Cholesterol sulfate

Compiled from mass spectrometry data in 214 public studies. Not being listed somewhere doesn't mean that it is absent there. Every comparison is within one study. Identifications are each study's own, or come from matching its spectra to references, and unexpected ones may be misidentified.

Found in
blood serum (Mus musculus) | 22 studies
blood plasma (Homo sapiens) | 20 studies
feces (Mus musculus) | 18 studies
liver (Mus musculus) | 16 studies
blood serum (Homo sapiens) | 14 studies
feces (Homo sapiens) | 7 studies
blood plasma (Mus musculus) | 7 studies
cecal contents (Mus musculus) | 5 studies
blood serum (Rattus norvegicus) | 5 studies
intestinal contents (Mus musculus) | 4 studies
colon contents (Mus musculus) | 3 studies
liver (Rattus norvegicus) | 3 studies
blood serum (Sus scrofa) | 3 studies
seminal plasma (Homo sapiens) | 2 studies
skin (Homo sapiens) | 2 studies
breast milk (Homo sapiens) | 2 studies
hippocampus (Mus musculus) | 2 studies
heart (Mus musculus) | 2 studies
brain (Mus musculus) | 2 studies
longissimus dorsi muscle (Ovis aries) | 2 studies
blood plasma (Rattus norvegicus) | 2 studies
skin (Ahaetulla prasina) | 1 study
milk (Ailuropoda melanoleuca) | 1 study
skin (Anas platyrhynchos) | 1 study
milk (Bos grunniens) | 1 study
blood serum (Bos taurus) | 1 study
blood plasma (Bos taurus) | 1 study
milk (Bos taurus) | 1 study
mammary epithelial cells (Bos taurus) | 1 study
milk (Bubalus bubalis) | 1 study
milk (Camelus bactrianus) | 1 study
blood plasma (Capra hircus) | 1 study
semen (Capra hircus) | 1 study
milk (Capra hircus) | 1 study
blood serum (Capra hircus) | 1 study
larva (Danio rerio) | 1 study
intestine (Danio rerio) | 1 study
epidermis (Epinephelus fuscoguttatus x Epinephelus lanceolatus) | 1 study
milk (Equus asinus) | 1 study
milk (Equus caballus) | 1 study
lung (Gallus gallus) | 1 study
lung (Gallus gallus with Avian orthoavulavirus 1) | 1 study
blood serum (Gallus gallus) | 1 study
seminal plasma (Gallus gallus) | 1 study
subcutaneous adipose tissue (Gallus gallus domesticus) | 1 study
SiHa cells (Homo sapiens) | 1 study
nasal cavity (Homo sapiens) | 1 study
HONE-1 cells (Homo sapiens) | 1 study
T47D cells (Homo sapiens) | 1 study
myometrium (Homo sapiens) | 1 study
carotid atherosclerotic plaque (Homo sapiens) | 1 study
nasal lavage fluid (Homo sapiens) | 1 study
vaginal secretion (Homo sapiens) | 1 study
aortic valve (Homo sapiens) | 1 study
MDA-MB-231 cells (Homo sapiens) | 1 study
HCT116 cells (Homo sapiens) | 1 study
Huh7 cells (Homo sapiens) | 1 study
colostrum (Homo sapiens) | 1 study
diabetic foot ulcer (Homo sapiens with Staphylococcus aureus) | 1 study
synovial fluid (Homo sapiens) | 1 study
tear fluid (Homo sapiens) | 1 study
A549 cells (Homo sapiens) | 1 study
A549 cells (Homo sapiens with Alphainfluenzavirus influenzae) | 1 study
Hep3B cells (Homo sapiens) | 1 study
podocytes (Homo sapiens) | 1 study
A2780/DDP cells (Homo sapiens) | 1 study
H1975 cells (Homo sapiens) | 1 study
colorectal cancer organoids (Homo sapiens) | 1 study
patient-derived xenograft tumor (Homo sapiens with Mus musculus) | 1 study
breast tumor (Homo sapiens) | 1 study
blood plasma (Homo sapiens with Trypanosoma brucei) | 1 study
oropharynx (Homo sapiens) | 1 study
SCC13 cells (Homo sapiens) | 1 study
semen (Homo sapiens) | 1 study
milk (Homo sapiens) | 1 study
glioblastoma xenograft (Homo sapiens with Mus musculus) | 1 study
ascending aorta (Homo sapiens) | 1 study
follicular fluid (Homo sapiens) | 1 study
Panc 10.05 cells (Homo sapiens) | 1 study
intestinal contents (Larimichthys crocea) | 1 study
colon (Macaca fascicularis) | 1 study
feces (Manis javanica with Manis pentadactyla) | 1 study
jejunal contents (Mus musculus) | 1 study
ileal contents (Mus musculus) | 1 study
sperm (Mus musculus) | 1 study
hematopoietic stem cells (Mus musculus) | 1 study
oral squamous cell carcinoma (Mus musculus) | 1 study
heart left ventricle (Mus musculus) | 1 study
group 2 innate lymphoid cells (Mus musculus) | 1 study
RAW264.7 cells (Mus musculus) | 1 study
BV-2 cells (Mus musculus) | 1 study
tumor-associated macrophages (Mus musculus) | 1 study
4T1 tumor (Mus musculus) | 1 study
colon (Mus musculus) | 1 study
MSIE cells (Mus musculus) | 1 study
gastrocnemius muscle (Mus musculus) | 1 study
MC3T3-E1 cells (Mus musculus) | 1 study
liver tumor (Mus musculus) | 1 study
subcutaneous adipose tissue (Mus musculus) | 1 study
intestinal contents (Mus musculus with Escherichia coli) | 1 study
stomach (Mus musculus) | 1 study
NIH-3T3 cells (Mus musculus) | 1 study
CD8-positive T cells (Mus musculus) | 1 study
placenta (Mus musculus) | 1 study
fetal serum (Mus musculus) | 1 study
kidney (Mus musculus) | 1 study
peritoneal macrophages (Mus musculus) | 1 study
striatum (Mus musculus) | 1 study
bone marrow stromal cells (Mus musculus) | 1 study
bone marrow monocytes (Mus musculus) | 1 study
liver (Oncorhynchus mykiss) | 1 study
blood plasma (Ovis aries) | 1 study
milk (Ovis aries) | 1 study
brain (Rattus norvegicus) | 1 study
colon (Rattus norvegicus) | 1 study
esophagus (Rattus norvegicus) | 1 study
intestine (Seriola dumerili) | 1 study
biceps femoris muscle (Sus scrofa) | 1 study
oocytes (Sus scrofa) | 1 study
jejunum (Sus scrofa) | 1 study
abdominal subcutaneous adipose tissue (Sus scrofa) | 1 study
perivascular adipose tissue (Sus scrofa) | 1 study
bone marrow adipose tissue (Sus scrofa) | 1 study
mesenteric adipose tissue (Sus scrofa) | 1 study
epicardial adipose tissue (Sus scrofa) | 1 study
subcutaneous adipose tissue (Sus scrofa) | 1 study
intermuscular adipose tissue (Sus scrofa) | 1 study
mammary adipose tissue (Sus scrofa) | 1 study
pericardial adipose tissue (Sus scrofa) | 1 study
perirenal adipose tissue (Sus scrofa) | 1 study
retroperitoneal adipose tissue (Sus scrofa) | 1 study
spleen-associated adipose tissue (Sus scrofa) | 1 study
placenta (Sus scrofa) | 1 study
milk (Sus scrofa) | 1 study
IPEC-J2 cells (Sus scrofa) | 1 study
IPEC-J2 cells (Sus scrofa with Porcine epidemic diarrhea virus) | 1 study
IPEC-J2 cells (Sus scrofa with Rotavirus A) | 1 study
IPEC-J2 cells (Sus scrofa with Rotavirus A with Porcine epidemic diarrhea virus) | 1 study

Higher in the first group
control purified diet vs chow, at baseline (0 h) — blood serum of mice — 2.3-fold (n=5)
ketogenic diet vs chow, at baseline (0 h) — blood serum of mice — 3.8-fold (n=5)
ApcMin/+ vs wild type, both on a high-fat diet — blood serum of male mice on a 60% high-fat diet — 2.1-fold (n=6)
DSS-induced colitis vs healthy control — colon tissue of male C57BL/6 mice — 2.2-fold (n=6)
antibiotic treatment vs untreated — feces of female C57BL/6J mice — 1.6-fold (n=8)
myocardial ischemia-reperfusion (infarct border zone) vs sham — left ventricular myocardium of male C57BL/6J mice — 4.3-fold (n=8)
Apoe knockout vs wild type, both with kainic acid-induced epilepsy — hippocampus of adult mice — 1.8-fold (n=6)
high-fat diet vs control diet — liver of mice — 1.5-fold (n=3)
Henoch-Schonlein purpura nephritis vs healthy — nasal lavage fluid of children — 1.5-fold (n=20)
embryonic day 27 vs embryonic day 21 — skin of female Yulin black duck embryos — 2.6-fold (n=6)

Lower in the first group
spontaneously hypertensive rats vs Wistar-Kyoto rats — blood plasma of 40-week-old rats — 3.2-fold (n=6)
gefitinib vs untreated, in NSCLC model — serum of mice — 2-fold (n=8)
12 h activation vs naive (0 h) — splenic CD8+ T cells from 8-week-old C57BL/6J mice, cultured in vitro — 2.2-fold (n=3)
96 h after activation vs naive (0 h) — splenic CD8+ T cells from 8-week-old C57BL/6J mice, cultured in vitro — 2.5-fold (n=3)
30% alcohol (8 weeks) vs no alcohol — colonic contents of male C57BL/6 mice — 16-fold (n=6)
second vs first sampling time point (about 3 weeks later) — flash-frozen stool of human infants admitted to neonatal intensive care — 2.3-fold (n=16)
postnatal day 56 vs postnatal day 21, vehicle-treated — liver of C57BL/6 mice — 1.6-fold (n=6)
acute wound edge day 1 vs unwounded skin — skin biopsies from the lower leg of older human adults — 1.5-fold (n=13)

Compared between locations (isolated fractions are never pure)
colonic vs duodenal contents, control mice — Mus musculus — 8.5-fold higher (n=6)